**Ser-Met**

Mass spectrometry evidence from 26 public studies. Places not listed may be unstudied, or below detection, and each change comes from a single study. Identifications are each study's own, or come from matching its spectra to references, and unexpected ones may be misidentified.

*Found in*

- feces (Mus musculus) — 4 studies
- feces (Homo sapiens) — 3 studies
- intestinal contents (Acrossocheilus fasciatus) — 1 study
- cultured cells (Alexandrium pacificum) — 1 study
- intestine (Ctenopharyngodon idella) — 1 study
- hindgut (Cyprinus carpio) — 1 study
- hindgut (Cyprinus carpio with Aeromonas hydrophila) — 1 study
- liver (Eleutheronema tetradactylum) — 1 study
- intestine (Eleutheronema tetradactylum) — 1 study
- hepatopancreas (Eriocheir sinensis) — 1 study
- cecum (Gallus gallus) — 1 study
- colon (Homo sapiens) — 1 study
- saliva (Homo sapiens) — 1 study
- cultured cells (Klebsiella pneumoniae) — 1 study
- cultured cells (Microcystis aeruginosa) — 1 study
- intestinal contents (Micropterus salmoides) — 1 study
- cecal contents (Mus musculus) — 1 study
- feces (Mus musculus with Saccharomyces boulardii) — 1 study
- gut contents (Mus musculus) — 1 study
- colon contents (Mus musculus) — 1 study
- longissimus dorsi muscle (Ovis aries) — 1 study
- biceps femoris muscle (Sus scrofa) — 1 study

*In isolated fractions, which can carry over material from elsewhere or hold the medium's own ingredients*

- cultured cells, culture medium (Bacillus sp. HC-1) — 1 study
- culture medium (Enterobacter ludwigii) — 1 study
- cultured cells, culture medium (Gordonia sp. HAEJ-1) — 1 study
- cultured cells, culture medium (Leucobacter sp. HA-1 with Gordonia sp. HAEJ-1) — 1 study

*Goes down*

- Enterobacter ludwigii culture supernatant vs uninoculated medium [low-molecular-weight (<3 kDa) fraction of bacterial culture medium (BHI broth)]: 2.4× (n=3)
- cefaclor exposure vs no antibiotic [feces of male C57BL/6J mice]: 11× (n=10)